## Metabolites detected in the cambial zone of aspen (Populus tremula) stems, positive-mode LC-MS

Tangential cryosections were cut through the wood-forming zone of stems from mature aspen trees of a single clone sampled in midsummer. Sections were assigned to the cambium by their anatomy and analysed by reversed-phase LC-MS in positive ion mode. The cambium is the meristem that divides to produce phloem outward and xylem (wood) inward.

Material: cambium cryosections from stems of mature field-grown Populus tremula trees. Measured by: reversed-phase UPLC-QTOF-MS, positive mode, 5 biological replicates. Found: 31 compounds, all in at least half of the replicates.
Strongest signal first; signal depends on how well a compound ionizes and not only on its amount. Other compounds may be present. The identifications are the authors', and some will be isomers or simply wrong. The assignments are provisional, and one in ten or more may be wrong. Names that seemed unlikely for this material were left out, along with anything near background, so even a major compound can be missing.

Salicortin; Salicin; MGDG 18:3_18:3; Syringic acid glucoside; Gentisic acid 2-O-glucoside; DGDG 18:3_18:3; Salicyloylsalicin; Tremulacin; Phenylalanine; PE 18:2_18:2; LPE 18:2; DGDG 16:0_18:3; Salicylic acid glucoside.
LPE 16:0; Vanillic acid glucoside; MGDG 18:2_18:3; Salirepin; DGDG 18:2_18:2; DGDG 18:2_18:3; MGDG 18:2_18:2; Feruloyl glucoside; Grandidentoside; threo-Guaiacylglycerol beta-coniferyl ether; Methyl salicylate 2-O-glucoside; 5-Hydroxyconiferaldehyde arabinopyranosyl-(1-6)-glucopyranoside; Catechin.
4'-O-Caffeoylsalicin; Tremuloidin; G(t8-O-4)S(8-O-4)S; Trichocarposide; Benzoyl glucose.

Salicortin and salicin lead. Galactolipids, phospholipids and phenylalanine, the entry substrate of the phenylpropanoid pathway, are also prominent. Sections at the cambium boundaries can carry some neighbouring phloem or young xylem cells.